# Polar metabolites detected in mangosteen (Garcinia mangostana) fruit peel by GC-MS

Peel (pericarp) was taken from fruit of the Raya cultivar of mangosteen grown in Bogor, Indonesia, covering ripening stages 0 to 6, which are defined by the peel's colour change from greenish-white to dark purple. The homogenized peel was extracted with methanol, chloroform and water. The polar phase was chemically derivatized so that sugars, organic acids and amino acids become volatile enough for gas chromatography-mass spectrometry.

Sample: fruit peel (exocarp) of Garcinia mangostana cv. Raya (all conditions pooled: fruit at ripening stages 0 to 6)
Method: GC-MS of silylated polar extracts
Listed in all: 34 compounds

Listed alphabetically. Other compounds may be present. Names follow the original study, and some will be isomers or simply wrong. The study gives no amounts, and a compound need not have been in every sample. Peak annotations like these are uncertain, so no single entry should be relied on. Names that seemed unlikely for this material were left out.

Alanine
Arabinose
Aspartic acid
Citric acid
Epicatechin
Ethanolamine
Fructose
GABA
Galactose
Galacturonic acid
Glucose
Glutamic acid
Glutamine
Glycerol
Glycine
Inositol
Isoleucine
Lactic acid
Malic acid
Oxalic acid
Phosphate
Pyroglutamic acid
Pyruvic acid
Quinic acid
Rhamnose
Ribose
Serine
Shikimic acid
Succinic acid
Sucrose
Tyrosine
Urea
Valine
Xylose

Besides common sugars, organic acids and amino acids, the list includes several building blocks of pectin and hemicellulose (galacturonic acid, rhamnose, arabinose, galactose and xylose), which fits a cell-wall-rich tissue that softens during ripening. Shikimic and quinic acids and the flavan-3-ol epicatechin point to phenolic metabolism, which is active in the pigment- and tannin-rich mangosteen rind. Identifications are tentative, based on retention index and spectral library matching rather than authentic standards.